## CL 74:6

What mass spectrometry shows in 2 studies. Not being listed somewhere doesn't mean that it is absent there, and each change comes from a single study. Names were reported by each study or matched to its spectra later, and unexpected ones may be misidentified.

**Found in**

skin fibroblasts (Homo sapiens): 1 study
esophageal squamous cell carcinoma cells (Homo sapiens): 1 study
RAW264.7 cells (Mus musculus): 1 study